Title: Arabidopsis thaliana med25 mutant versus wild-type Col-0 leaves 72 hours after Pseudomonas syringae infection (LC-MS negative mode)

Wild-type Col-0 and med25 Arabidopsis plants were leaf-infiltrated with Pseudomonas syringae pv. tomato DC3000 and harvested three days later. MED25 is a Mediator subunit involved in jasmonate-dependent transcription, and med25 plants restrict this pathogen better than wild type. Metabolites were measured by reverse-phase LC-MS in negative ion mode.

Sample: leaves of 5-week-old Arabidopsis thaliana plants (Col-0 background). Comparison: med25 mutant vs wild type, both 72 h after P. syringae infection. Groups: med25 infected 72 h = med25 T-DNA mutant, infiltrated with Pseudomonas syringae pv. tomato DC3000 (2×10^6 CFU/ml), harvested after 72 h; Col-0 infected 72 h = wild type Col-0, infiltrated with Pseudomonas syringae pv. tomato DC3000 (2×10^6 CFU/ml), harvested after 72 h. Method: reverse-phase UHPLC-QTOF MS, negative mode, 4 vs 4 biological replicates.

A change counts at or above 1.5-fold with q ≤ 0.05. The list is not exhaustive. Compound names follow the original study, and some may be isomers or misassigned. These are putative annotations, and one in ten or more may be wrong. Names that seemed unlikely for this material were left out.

Of 33 compounds compared, 2 were higher and 6 lower in “med25 infected 72 h” than in “Col-0 infected 72 h”.

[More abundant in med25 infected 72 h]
  2,4-Dihydroxybenzoic acid — 2.6×, 4/4 agree, q=0.0001
  Aspartic acid — 1.8×, 4/4 agree, q=0.0001

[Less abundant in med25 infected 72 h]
  Inosine — 2.4×, 4/4 agree, q=0.0001
  3-Hydroxyisovaleric acid — 2.1×, 4/4 agree, q=0.0001
  Astragalin — 1.6×, 4/4 agree, q=0.008
  Ketoleucine — 1.6×, 4/4 agree, q=0.006
  Succinic acid — 1.6×, 4/4 agree, q=0.0001
  Threonic acid — 1.6×, 4/4 agree, q=0.0001

Most differences are compounds that accumulate in wild type during late infection, such as inosine, threonic acid and ketoleucine, and are lower in med25, in line with a weaker overall metabolic response in this resistant line. 2,4-Dihydroxybenzoic acid and aspartic acid are higher in the mutant.